Lysine (entries 1 to 224 of 672)

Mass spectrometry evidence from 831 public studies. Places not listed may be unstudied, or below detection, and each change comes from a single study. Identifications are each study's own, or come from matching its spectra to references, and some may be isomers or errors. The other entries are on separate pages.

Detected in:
• feces (Mus musculus) [49 studies]
• blood serum (Mus musculus) [47 studies]
• blood serum (Homo sapiens) [45 studies]
• feces (Homo sapiens) [40 studies]
• blood plasma (Homo sapiens) [39 studies]
• liver (Mus musculus) [30 studies]
• urine (Homo sapiens) [15 studies]
• blood serum (Rattus norvegicus) [15 studies]
• blood plasma (Mus musculus) [14 studies]
• cecal contents (Mus musculus) [9 studies]
• heart (Mus musculus) [9 studies]
• colon contents (Mus musculus) [9 studies]
• brain (Mus musculus) [9 studies]
• cultured cells (Staphylococcus aureus) [9 studies]
• saliva (Homo sapiens) [8 studies]
• blood (Homo sapiens) [8 studies]
• rumen fluid (Bos taurus) [5 studies]
• cecal contents (Gallus gallus) [5 studies]
• hippocampus (Mus musculus) [5 studies]
• colon (Mus musculus) [5 studies]
• kidney (Mus musculus) [5 studies]
• liver (Rattus norvegicus) [5 studies]
• cultured cells (Saccharomyces cerevisiae) [5 studies]
• blood serum (Sus scrofa) [5 studies]
• leaf (Arabidopsis thaliana) [4 studies]
• blood plasma (Bos taurus) [4 studies]
• intestinal contents (Mus musculus) [4 studies]
• feces (Rattus norvegicus) [4 studies]
• milk (Bos taurus) [3 studies]
• larva (Danio rerio) [3 studies]
• cultured cells (Escherichia coli) [3 studies]
• HEK293 cells (Homo sapiens) [3 studies]
• breast milk (Homo sapiens) [3 studies]
• red blood cells (Homo sapiens) [3 studies]
• cultured cells (Klebsiella pneumoniae) [3 studies]
• RAW264.7 cells (Mus musculus) [3 studies]
• gastrocnemius muscle (Mus musculus) [3 studies]
• bone marrow-derived macrophages (Mus musculus) [3 studies]
• leaf (Nicotiana tabacum) [3 studies]
• blood serum (Ovis aries) [3 studies]
• cultured cells (Schizosaccharomyces pombe) [3 studies]
• tuber (Solanum tuberosum) [3 studies]
• blood plasma (Sus scrofa) [3 studies]
• hindgut (Apis mellifera) [2 studies]
• root (Arabidopsis thaliana) [2 studies]
• shoot (Arabidopsis thaliana) [2 studies]
• cultured cells (Bacillus siamensis) [2 studies]
• rumen fluid (Bos grunniens) [2 studies]
• feces (Bos taurus) [2 studies]
• blood serum (Bos taurus) [2 studies]
• leaf (Camellia sinensis) [2 studies]
• cultured cells (Candida albicans) [2 studies]
• cultured cells (Candida glabrata) [2 studies]
• rumen fluid (Capra hircus) [2 studies]
• blood serum (Capra hircus) [2 studies]
• cultured cells (Chlamydomonas reinhardtii) [2 studies]
• cultured cells (Chlorella sp.) [2 studies]
• head (Drosophila melanogaster) [2 studies]
• blood plasma (Gallus gallus) [2 studies]
• blood serum (Gallus gallus) [2 studies]
• root (Glycine max) [2 studies]
• follicular fluid (Homo sapiens) [2 studies]
• MDA-MB-231 cells (Homo sapiens) [2 studies]
• U2OS cells (Homo sapiens) [2 studies]
• AGS cells (Homo sapiens) [2 studies]
• cerebrospinal fluid (Homo sapiens) [2 studies]
• sputum (Homo sapiens) [2 studies]
• THP-1 cells (Homo sapiens) [2 studies]
• HepG2 cells (Homo sapiens) [2 studies]
• intestinal contents (Larimichthys crocea) [2 studies]
• promastigotes (Leishmania donovani) [2 studies]
• shoot (Lotus japonicus) [2 studies]
• blood plasma (Macaca mulatta with Plasmodium knowlesi) [2 studies]
• bone marrow-derived dendritic cells (Mus musculus) [2 studies]
• hematopoietic stem cells (Mus musculus) [2 studies]
• testis (Mus musculus) [2 studies]
• placenta (Mus musculus) [2 studies]
• stomach (Mus musculus) [2 studies]
• hepatocellular carcinoma (Mus musculus) [2 studies]
• skeletal muscle (Mus musculus) [2 studies]
• cerebral cortex (Mus musculus) [2 studies]
• immortalized bone marrow-derived macrophages (Mus musculus) [2 studies]
• quadriceps muscle (Mus musculus) [2 studies]
• embryonic fibroblasts (Mus musculus) [2 studies]
• liver (Oncorhynchus mykiss) [2 studies]
• seed (Oryza sativa) [2 studies]
• grain (Oryza sativa) [2 studies]
• blood plasma (Ovis aries) [2 studies]
• rumen fluid (Ovis aries) [2 studies]
• cultured cells (Pseudomonas putida) [2 studies]
• esophagus (Rattus norvegicus) [2 studies]
• cecal content (Rattus norvegicus) [2 studies]
• kidney (Rattus norvegicus) [2 studies]
• cultured cells (Salmonella enterica) [2 studies]
• fruit (Solanum lycopersicum) [2 studies]
• leaf (Solanum lycopersicum) [2 studies]
• heart (Sus scrofa) [2 studies]
• biceps femoris muscle (Sus scrofa) [2 studies]
• cultured cells (Thalassiosira pseudonana) [2 studies]
• leaf (Triticum aestivum) [2 studies]
• whey (Acetobacter fabarum with Lactococcus lactis with Bos taurus) [1 study]
• whey (Acetobacter ghanensis with Lactococcus lactis with Bos taurus) [1 study]
• cultured cells (Acidithiobacillus ferrooxidans) [1 study]
• cultured cells (Acinetobacter baumannii) [1 study]
• intestinal contents (Acrossocheilus fasciatus) [1 study]
• salivary gland (Aedes aegypti) [1 study]
• skin (Ahaetulla prasina) [1 study]
• leaf (Amaranthus caudatus) [1 study]
• seed (Amaranthus caudatus) [1 study]
• leaf (Amaranthus cruentus) [1 study]
• seed (Amaranthus cruentus) [1 study]
• leaf (Amaranthus hypochondriacus) [1 study]
• seed (Amaranthus hypochondriacus) [1 study]
• feces (Andrias davidianus) [1 study]
• larva (Anisakis simplex) [1 study]
• whole body (Anopheles coluzzii with Plasmodium falciparum) [1 study]
• embryo (Anopheles gambiae) [1 study]
• abdomen (Apis mellifera) [1 study]
• hemolymph (Apis mellifera) [1 study]
• liver (Aquarana catesbeiana) [1 study]
• leaf (Arabidopsis lyrata) [1 study]
• leaf (Arabidopsis thaliana with Botrytis cinerea) [1 study]
• whole plant (Arabidopsis thaliana) [1 study]
• leaf (Arabidopsis thaliana with Pseudomonas syringae) [1 study]
• seedling (Arabidopsis thaliana) [1 study]
• cell suspension culture (Arabidopsis thaliana) [1 study]
• aerial parts (Arabidopsis thaliana) [1 study]
• seed (Arabidopsis thaliana) [1 study]
• root (Arachis hypogaea) [1 study]
• shoot (Arachis hypogaea) [1 study]
• mycelium (Aspergillus fumigatus) [1 study]
• fruiting body (Auricularia heimuer) [1 study]
• leaf (Avena sativa) [1 study]
• grain (Avena sativa) [1 study]
• coelomic fluid (Azumapecten farreri) [1 study]
• taproot (Beta vulgaris) [1 study]
• hemolymph (Bombus terrestris) [1 study]
• brain (Bombus terrestris) [1 study]
• midgut (Bombyx mori) [1 study]
• whole organism (Bombyx mori) [1 study]
• whole larva (Bombyx mori) [1 study]
• lung (Bos grunniens) [1 study]
• liver (Bos grunniens) [1 study]
• jejunum (Bos grunniens) [1 study]
• jejunum (Bos grunniens with Escherichia coli) [1 study]
• jejunum (Bos grunniens with Escherichia coli with Pediococcus pentosaceus) [1 study]
• liver (Bos taurus) [1 study]
• rumen epithelium (Bos taurus) [1 study]
• jejunal contents (Bos taurus) [1 study]
• rectal contents (Bos taurus) [1 study]
• colostrum (Bos taurus) [1 study]
• mammary epithelial cells (Bos taurus) [1 study]
• mammary gland (Bos taurus) [1 study]
• cotyledon (Brassica napus with Leptosphaeria maculans) [1 study]
• mesophyll cells (Brassica napus) [1 study]
• guard cells (Brassica napus) [1 study]
• shoot (Brassica napus) [1 study]
• root (Brassica rapa) [1 study]
• whole organism (Caenorhabditis elegans) [1 study]
• young adult (Caenorhabditis elegans) [1 study]
• copepodite (Calanus helgolandicus with Calanus finmarchicus) [1 study]
• tea infusion (Camellia sinensis) [1 study]
• blood plasma (Canis lupus familiaris) [1 study]
• ovary (Canis lupus familiaris) [1 study]
• blood serum (Canis lupus familiaris) [1 study]
• skin (Capra hircus) [1 study]
• testis (Capra hircus) [1 study]
• rectal contents (Capra hircus) [1 study]
• feces (Capra hircus) [1 study]
• ovary (Capra hircus) [1 study]
• uterus (Capra hircus) [1 study]
• cultured cells (Caulobacter vibrioides) [1 study]
• cultured cells (Chaetoceros affinis) [1 study]
• seed (Chenopodium album) [1 study]
• seed (Chenopodium formosanum) [1 study]
• seed (Chenopodium quinoa) [1 study]
• leaf (Chimonobambusa quadrangularis) [1 study]
• cultured cells (Chlorella) [1 study]
• Vero cells (Chlorocebus aethiops) [1 study]
• cultured cells (Chromochloris zofingiensis) [1 study]
• fruit pith (Citrus reticulata) [1 study]
• pistil (Clematis) [1 study]
• visceral mass (Corbicula fluminea) [1 study]
• cultured cells (Corynebacterium glutamicum) [1 study]
• sperm (Crassostrea gigas) [1 study]
• oocytes (Crassostrea gigas) [1 study]
• CHO cells (Cricetulus griseus) [1 study]
• leaf (Cucumis sativus) [1 study]
• intestinal contents (Cyprinus carpio) [1 study]
• mycelium (Cytospora chrysosperma) [1 study]
• xylem (Dalbergia odorifera) [1 study]
• larva (Danio rerio with Streptococcus pneumoniae) [1 study]
• intestine (Danio rerio) [1 study]
• mycelium (Diaporthe nobilis with Bacillus velezensis) [1 study]
• tuber (Dioscorea polystachya) [1 study]
• whole body (Drosophila melanogaster) [1 study]
• hemolymph (Drosophila melanogaster) [1 study]
• cultured cells (Dunaliella sp.) [1 study]
• gut (Eisenia fetida) [1 study]
• liver (Eleutheronema tetradactylum) [1 study]
• intestine (Eleutheronema tetradactylum) [1 study]
• biofilm (Enterococcus faecalis) [1 study]
• epidermis (Epinephelus fuscoguttatus x Epinephelus lanceolatus) [1 study]
• blood plasma (Equus caballus) [1 study]
• floral nectar (Eriobotrya japonica) [1 study]
• honey (Eriobotrya japonica) [1 study]
• cultured cells (Euglena gracilis) [1 study]
• blood serum (Felis catus) [1 study]
• feces (Felis catus) [1 study]
• cultured cells (Fistulifera pelliculosa) [1 study]
• root (Fragaria x ananassa) [1 study]
• blood plasma (Gallus gallus with Mycoplasma synoviae) [1 study]
• cecum (Gallus gallus) [1 study]
• jejunal contents (Gallus gallus) [1 study]
• feces (Gallus gallus) [1 study]
• liver (Gallus gallus) [1 study]
• tuber (Gastrodia elata with Heyndrickxia coagulans) [1 study]
• cultured cells (Gephyrocapsa oceanica) [1 study]
• trophozoites (Giardia duodenalis) [1 study]
• trophozoites (Giardia duodenalis with Giardia lamblia virus) [1 study]
• leaf (Ginkgo biloba) [1 study]
• tempeh (Glycine max with Rhizopus sp.) [1 study]
• leaf (Glycine max) [1 study]
• seed (Glycine max) [1 study]